Short-chain fatty acids in Lachnospiraceae bacterium culture supernatant

A gut Lachnospiraceae bacterium, less abundant in the stool of clear cell renal cell carcinoma patients, was grown anaerobically in PYG medium for 48 h. The filtered supernatant was analysed with a targeted panel of seven short-chain fatty acids. These acids are made by anaerobic gut bacteria when they ferment carbohydrates and amino acids.

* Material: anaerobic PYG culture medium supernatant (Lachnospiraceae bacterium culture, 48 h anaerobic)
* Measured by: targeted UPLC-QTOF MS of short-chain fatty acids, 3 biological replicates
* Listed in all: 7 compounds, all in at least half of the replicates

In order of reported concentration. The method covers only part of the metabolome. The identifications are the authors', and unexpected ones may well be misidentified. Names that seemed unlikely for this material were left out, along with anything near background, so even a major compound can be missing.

Propionic acid; Acetic acid; Isovaleric acid; Butyric acid; Isobutyric acid; Valeric acid; Caproic acid.

Propionic acid is the main acid in the panel, followed by acetic acid. Isovaleric acid is the next most abundant, well ahead of butyric acid; isovaleric acid typically comes from fermentation of branched-chain amino acids such as leucine.